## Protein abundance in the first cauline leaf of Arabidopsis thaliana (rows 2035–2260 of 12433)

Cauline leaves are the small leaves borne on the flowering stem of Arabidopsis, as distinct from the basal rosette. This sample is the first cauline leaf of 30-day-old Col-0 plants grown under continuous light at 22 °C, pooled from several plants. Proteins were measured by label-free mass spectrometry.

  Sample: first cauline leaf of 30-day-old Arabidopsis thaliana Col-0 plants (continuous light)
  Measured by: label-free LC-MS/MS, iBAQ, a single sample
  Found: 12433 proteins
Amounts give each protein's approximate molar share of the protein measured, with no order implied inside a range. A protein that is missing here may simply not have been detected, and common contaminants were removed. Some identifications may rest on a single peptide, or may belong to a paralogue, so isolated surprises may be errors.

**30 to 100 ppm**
ABC1K1 (Protein ACTIVITY OF BC1 COMPLEX KINASE 1, chloroplastic) [Q8RWG1]; ABCF4 (ABC transporter F family member 4) [Q9M1H3]; ACLB-1 (ATP-citrate synthase beta chain protein 1) [Q9C522]; ADNT1 (Mitochondrial adenine nucleotide transporter ADNT1) [O04619]; AGAL2 (Alpha-galactosidase 2) [Q8RX86]; AIR3 (Subtilisin-like protease SBT5.3) [Q9ZSP5]; ALY2 (THO complex subunit 4B) [Q8L719]; APY5 (Probable apyrase 5) [Q6NQA8]; ARF3 (ADP-ribosylation factor 3) [P40940]; ARP4 (Actin-related protein 4) [Q84M92]; At1g07040 (2-oxoadipate dioxygenase/decarboxylase, chloroplastic) [Q9LMJ7]; At1g07700 (Thioredoxin-like 4, chloroplastic) [Q9C5C5]; At1g10510 (Emb2004) [AT1G10510]; At1g16350 (Inosine-5'-monophosphate dehydrogenase 2) [Q9SA34]; At1g18060 (Uncharacterized protein) [AT1G18060]; At1g18270 (Ketose-bisphosphate aldolase class-II family protein) [AT1G18270]; At1g22430 (Alcohol dehydrogenase-like 1) [Q9SK86]; At1g29700 ((thale cress) hypothetical protein) [AT1G29700]; At1g33811 (GDSL esterase/lipase At1g33811) [Q8L5Z1]; At1g56580 ((thale cress) hypothetical protein) [AT1G56580].
At1g62640 (Beta-ketoacyl-[acyl-carrier-protein] synthase III, chloroplastic) [P49243]; At1g65985 (Uncharacterized protein At1g65985) [AT1G65985]; At1g70570 (Anthranilate phosphoribosyltransferase) [AT1G70570]; At1g71840 (Transducin family protein / WD-40 repeat family protein) [AT1G71840]; At1g71950 (Inhibitor I9 domain-containing protein) [AT1G71950]; At2g16660 ((thale cress) hypothetical protein) [AT2G16660]; At2g18110 (Elongation factor 1-delta 2) [Q9SI20]; At2g20920 ((thale cress) hypothetical protein) [AT2G20920]; At2g21390 (Coatomer subunit alpha-2) [Q9SJT9]; At2g24860 (At2g24860/F27C12.22) [AT2G24860]; At2g25970 (K Homology domain-containing protein) [AT2G25970]; At2g26230 (Uricase) [O04420]; At2g32240 (At2g32240/F22D22.1) [AT2G32240]; At2g33220 (NADH dehydrogenase [ubiquinone] 1 alpha subcomplex subunit 13-B) [O49313]; At2g33255 (Haloacid dehalogenase-like hydrolase domain-containing protein At2g33255) [Q8RYE9]; At2g33845 (Expressed protein) [AT2G33845]; At2g36145 (Expressed protein) [AT2G36145]; At2g36835 ((thale cress) hypothetical protein) [AT2G36835]; At2g37240 (Thioredoxin-like protein AAED1, chloroplastic) [Q9ZUU2]; At3g01130 (ATP synthase E chain) [AT3G01130].
AT3G05000; AT3G11070; At3g12050 (Uncharacterized protein At3g12050) [AT3G12050]; At3g19320 (Leucine-rich repeat (LRR) family protein) [AT3G19320]; AT3G48720; At3g51660 (LS1-like protein) [AT3G51660]; At3g51890 (Clathrin light chain 3) [F4J5M9]; At3g52990 (Pyruvate kinase) [AT3G52990]; At3g53970 (Probable proteasome inhibitor) [Q9M330]; At3g56060 (Glucose-methanol-choline oxidoreductase N-terminal domain-containing protein) [AT3G56060]; AT4G10060; At4g13780 (Methionine--tRNA ligase, cytoplasmic) [Q9SVN5]; At4g17560 (Large ribosomal subunit protein bL19cz) [Q8W463]; AT4G17720; At4g19880 (Uncharacterized protein At4g19880) [AT4G19880]; At4g21105 (Cytochrome-c oxidase/ electron carrier) [AT4G21105]; At4g23730 (glucose-6-phosphate 1-epimerase) [AT4G23730]; At4g27585 (Band 7 domain-containing protein) [AT4G27585]; At4g33360 (Uncharacterized protein At4g33360) [AT4G33360]; At4g34150 (At4g34150) [AT4G34150].
At4g35360 (Pantothenate kinase) [AT4G35360]; At4g38690 ((thale cress) hypothetical protein) [AT4G38690]; At5g07830 (Heparanase-like protein 1) [Q9FF10]; At5g08100 (Isoaspartyl peptidase/L-asparaginase 1) [P50287]; At5g08160 (non-specific serine/threonine protein kinase) [AT5G08160]; At5g10770 (Aspartyl protease family protein At5g10770) [Q8S9J6]; At5g11680 (Classical AGP protein) [AT5G11680]; At5g11810 (Uncharacterized protein) [AT5G11810]; At5g15910 (NAD(P)-binding Rossmann-fold superfamily protein) [AT5G15910]; At5g16590 (Probable inactive receptor kinase At5g16590) [Q9FMD7]; At5g18420 (CCR4-NOT transcription complex subunit 11) [AT5G18420]; At5g24690 (Uncharacterized protein At5g24690) [AT5G24690]; At5g38830 (Cysteine--tRNA ligase 2, cytoplasmic) [B3LFA4]; AT5G41970; AT5G47860; At5g48960 (HAD-superfamily hydrolase, subfamily IG, 5'-nucleotidase) [AT5G48960]; At5g56420 (F-box/FBD/LRR-repeat protein At5g56420) [Q9FM89]; At5g64250 (Uncharacterized protein) [AT5G64250]; BGAL2 (Beta-galactosidase 2) [Q9LFA6]; BGAL8 (Beta-galactosidase 8) [Q9SCV4].
BHLH80 (Transcription factor bHLH80) [Q9C8P8]; CAD1 (Probable cinnamyl alcohol dehydrogenase 1) [Q9CAI3]; CB5-A (Cytochrome b5 isoform A) [Q9FDW8]; CCR1 (Cinnamoyl-CoA reductase 1) [Q9S9N9]; CHC1 (Clathrin heavy chain 1) [Q0WNJ6]; CHLH (Magnesium-chelatase subunit ChlH, chloroplastic) [Q9FNB0]; CHY1 (3-hydroxyisobutyryl-CoA hydrolase 1) [Q9LKJ1]; CIP1 (COP1-interactive protein 1) [F4JZY1]; CPA (N-carbamoylputrescine amidase) [Q8VYF5]; CPN60B2 (Chaperonin 60 subunit beta 2, chloroplastic) [Q9LJE4]; CPP1 (Protein CHAPERONE-LIKE PROTEIN OF POR1, chloroplastic) [Q9FN50]; CRR6 (Protein CHLORORESPIRATORY REDUCTION 6, chloroplastic) [O82258]; CSN5A (COP9 signalosome complex subunit 5a) [Q8LAZ7]; CSY3 (Citrate synthase 3, peroxisomal) [Q9SJH7]; CTF2B [AT2G29720]; CTPA1 (Carboxyl-terminal-processing peptidase 1, chloroplastic) [F4KHG6]; CTPA2 (Carboxyl-terminal-processing peptidase 2, chloroplastic) [O23614]; CuAOalpha2 (Amine oxidase [copper-containing] alpha 2, peroxisomal) [F4IAX0]; CXE7 (Probable carboxylesterase 7) [Q9ZQ91]; CYP21-4 (Peptidyl-prolyl cis-trans isomerase CYP21-4) [Q9C835].
CYSTM8 (Protein CYSTEINE-RICH TRANSMEMBRANE MODULE 8) [Q8W472]; DAPB3 (Dihydrodipicolinate reductase-like protein CRR1, chloroplastic) [Q9FJ82]; DCP5 (Protein decapping 5) [Q9C658]; DEK3 (DEK domain-containing chromatin-associated protein 3) [Q9SUA1]; DHAR2 (Glutathione S-transferase DHAR2) [Q9FRL8]; DJA6 (Chaperone protein dnaJ A6, chloroplastic) [Q9SJZ7]; DRP1A (Phragmoplastin DRP1A) [P42697]; ECH2 (Enoyl-CoA hydratase 2, peroxisomal) [Q8VYI3]; ECR (Very-long-chain enoyl-CoA reductase) [Q9M2U2]; EIF6-2 (Eukaryotic translation initiation factor 6-2) [Q9M060]; EMB2369 (Leucine--tRNA ligase, chloroplastic/mitochondrial) [Q9XEA0]; EMB2768 (Tyrosine--tRNA ligase, chloroplastic/mitochondrial) [Q9M876]; ETFA (Electron transfer flavoprotein subunit alpha, mitochondrial) [Q9C6I6]; EULS3 (Ricin B-like lectin EULS3) [Q945P1]; FAB2 (Stearoyl-[acyl-carrier-protein] 9-desaturase 7, chloroplastic) [O22832]; FAP3 (Fatty-acid-binding protein 3, chloroplastic) [Q9C8L2]; FD3 (Ferredoxin-3, chloroplastic) [Q9ZQG8]; FIP1 (GEM-like protein 1) [Q9SE96]; FKBP16-1 (Peptidyl-prolyl cis-trans isomerase FKBP16-1, chloroplastic) [Q944B0]; FLOT1 (Flotillin-like protein 1) [Q501E6].
FSD2 (Superoxide dismutase [Fe] 2, chloroplastic) [Q9LU64]; GDPDL4 (Glycerophosphodiester phosphodiesterase GDPDL4) [Q9FJ62]; GER1 (GDP-L-fucose synthase 1) [O49213]; GET3A (ATPase GET3A) [Q949M9]; GET3D (ATPase GET3D, chloroplastic) [Q6DYE4]; GGCT2;3 (Gamma-glutamylcyclotransferase 2-3) [Q84QC1]; GGPPS1 (Heterodimeric geranylgeranyl pyrophosphate synthase large subunit 1, chloroplastic) [P34802]; GRXS17 (Monothiol glutaredoxin-S17) [Q9ZPH2]; GSTU16 (Glutathione S-transferase U16) [Q9XIF8]; GYRBM (DNA gyrase subunit B, mitochondrial) [Q94BZ7]; HIR3 (Hypersensitive-induced response protein 3) [Q9SRH6]; HISN3 (1-(5-phosphoribosyl)-5-[(5-phosphoribosylamino)methylideneamino] imidazole-4-carboxamide isomerase HISN3, chloroplastic) [O82782]; HON4 [AT3G18035]; HOZ (Non-canonical heme oxygenase HOZ, chloroplastic) [Q8LDU1]; HSP90-6 (Heat shock protein 90-6, mitochondrial) [F4JFN3]; HXK2 (Hexokinase-2) [P93834]; IF3-4 (Translation initiation factor IF3-4, chloroplastic) [Q94B52]; IPP1 (Isopentenyl-diphosphate Delta-isomerase I, chloroplastic) [Q38929]; ITPK1 (Inositol-tetrakisphosphate 1-kinase 1) [Q9SBA5]; JMJ30 (Lysine-specific demethylase JMJ30) [Q8RWR1].
KTI4 (Kunitz trypsin inhibitor 4) [Q8RXD5]; LACS6 (Long chain acyl-CoA synthetase 6, peroxisomal) [Q8LPS1]; LEC (Lectin-like protein LEC) [Q9LJR2]; LECRK41 (L-type lectin-domain containing receptor kinase IV.1) [O80939]; LGALDH (L-galactose dehydrogenase) [O81884]; LIL3.1 (Light-harvesting complex-like protein 3 isotype 1, chloroplastic) [Q9SYX1]; LSM3B (Sm-like protein LSM3B) [Q9C6K5]; LTO1 (Thiol-disulfide oxidoreductase LTO1) [Q8L540]; LTPG31 (Non-specific lipid transfer protein GPI-anchored 31) [Q8VYI9]; MAP2B (Methionine aminopeptidase 2B) [Q56Y85]; MBP1 (Myrosinase-binding protein 1) [Q9SAV0]; MENB (1,4-dihydroxy-2-naphthoyl-CoA synthase, peroxisomal) [Q8GYN9]; Mge2 (GrpE protein homolog 2, mitochondrial) [Q8LB47]; MKK2 (Mitogen-activated protein kinase kinase 2) [Q9S7U9]; MPK6 (Mitogen-activated protein kinase 6) [Q39026]; NAA15 (N-terminal acetyltransferase A complex auxiliary subunit NAA15) [Q8VZM1]; NADP-ME1 (NADP-dependent malic enzyme 1) [O82191]; NDB2 (External alternative NAD(P)H-ubiquinone oxidoreductase B2, mitochondrial) [Q94BV7]; NOL (Chlorophyll(ide) b reductase NOL, chloroplastic) [Q8LEU3]; NPF5.1 (Protein NRT1/ PTR FAMILY 5.1) [Q8VZR7].
NRP1 (NAP1-related protein 1) [Q9CA59]; OEP37 (Outer envelope pore protein 37, chloroplastic) [O80565]; OEP64 (Outer envelope protein 64, chloroplastic) [Q9LVH5]; OST1A (Dolichyl-diphosphooligosaccharide--protein glycosyltransferase subunit 1A) [Q9SFX3]; OST3B (Probable dolichyl-diphosphooligosaccharide--protein glycosyltransferase subunit 3B) [Q9SYB5]; OVA4 (Tryptophan--tRNA ligase, chloroplastic/mitochondrial) [Q8RXE9]; P2 (NADP-dependent alkenal double bond reductase P2) [Q39173]; PAE12 (Pectin acetylesterase 12) [Q9SFF6]; PBD1 (Proteasome subunit beta type-2-A) [O23714]; PDIL1-3 (Protein disulfide isomerase-like 1-3) [Q8VX13]; PFP-ALPHA2 (Pyrophosphate--fructose 6-phosphate 1-phosphotransferase subunit alpha 2) [Q9C9K3]; PFP-BETA1 (Pyrophosphate--fructose 6-phosphate 1-phosphotransferase subunit beta 1) [Q8W4M5]; PH1 (Pleckstrin homology domain-containing protein 1) [Q9ST43]; PLSP1 (Chloroplast processing peptidase) [Q8H0W1]; PMD2 (Peroxisomal and mitochondrial division factor 2) [Q9SHJ6]; PMI1 (Protein PLASTID MOVEMENT IMPAIRED 1) [Q9C8E6]; PNSL2 (Photosynthetic NDH subunit of lumenal location 2, chloroplastic) [Q9XI73]; PP2A1 (Serine/threonine-protein phosphatase PP2A-1 catalytic subunit) [Q07099]; PPA5 (Soluble inorganic pyrophosphatase 5) [O82597]; PPC4-2 (Probable protein phosphatase 2C 21) [O81716].
PU1 (Pullulanase 1, chloroplastic) [Q8GTR4]; PUR7 (Phosphoribosylaminoimidazole-succinocarboxamide synthase, chloroplastic) [P38025]; PYD2 (Dihydropyrimidinase) [Q9FMP3]; RABA1E (Ras-related protein RABA1e) [O49513]; RABA2C (Ras-related protein RABA2c) [Q96283]; RABA4A (Ras-related protein RABA4a) [Q9FJN8]; RANBP1C (Ran-binding protein 1 homolog c) [P92985]; RAPTOR1 (Regulatory-associated protein of TOR 1) [Q93YQ1]; RBG2 (Glycine-rich RNA-binding protein 2, mitochondrial) [Q9SVM8]; RBG8 (Glycine-rich RNA-binding protein 8) [Q03251]; RCE1 (NEDD8-conjugating enzyme Ubc12) [Q9SDY5]; RPL5B (Large ribosomal subunit protein uL18y) [P49227]; RPP8 (Disease resistance protein RPP8) [Q8W4J9]; RPS19C (Small ribosomal subunit protein eS19x) [Q9FNP8]; RPS21C (Small ribosomal subunit protein eS21y) [Q3E902]; RPS25B (Small ribosomal subunit protein eS25y) [Q9SIK2]; SCPL26 (Serine carboxypeptidase-like 26) [Q9ZQQ0]; SCPL34 (Serine carboxypeptidase-like 34) [Q0WPR4]; SDP6 (Glycerol-3-phosphate dehydrogenase SDP6, mitochondrial) [Q9SS48]; SDR (Tropinone reductase homolog At2g29360) [Q9ZW19].
SDR3a (Short-chain dehydrogenase reductase 3a) [O80713]; SEOA (Protein SIEVE ELEMENT OCCLUSION A) [Q93XX2]; SG1 (protein SLOW GREEN 1, chloroplastic) [Q9LS48]; SHM2 (Serine hydroxymethyltransferase 2, mitochondrial) [Q94C74]; SPP (Stromal processing peptidase, chloroplastic) [Q9FIH8]; SR34A (Serine/arginine-rich splicing factor SR34A) [A2RVS6]; SSL10 (Protein STRICTOSIDINE SYNTHASE-LIKE 10) [Q4V3D9]; SSL4 (Protein STRICTOSIDINE SYNTHASE-LIKE 4) [Q9SD07]; SUN1 (SUN domain-containing protein 1) [Q9FF75]; SVR3 (Putative elongation factor TypA-like SVR3, chloroplastic) [F4K410]; SYP71 (Syntaxin-71) [Q9SF29]; TH1 (Thiamine biosynthetic bifunctional enzyme TH1, chloroplastic) [Q5M731]; TIC20-II (Protein TIC 20-II, chloroplastic) [O82251]; TIC56 (Protein TIC 56, chloroplastic) [Q7Y1W1]; TMN7 (Transmembrane 9 superfamily member 7) [Q9LIC2]; TPS7 (Probable alpha,alpha-trehalose-phosphate synthase [UDP-forming] 7) [Q9LMI0]; TWN2 (Valine--tRNA ligase, mitochondrial 1) [P93736]; UBP12 (Ubiquitin C-terminal hydrolase 12) [Q9FPT1]; UCH3 (Ubiquitin carboxyl-terminal hydrolase 3) [Q8GWE1]; UREG (Urease accessory protein G) [O64700].
VHA-c''1 (V-type proton ATPase subunit c''1) [Q9SZY7]; VLN3 (Villin-3) [O81645]; VLN4 (Villin-4) [O65570]; WPP2 (WPP domain-containing protein 2) [Q9C500]; XK1 (D-ribulose kinase) [Q8L794]; YKT61 (VAMP-like protein YKT61) [Q9ZRD6].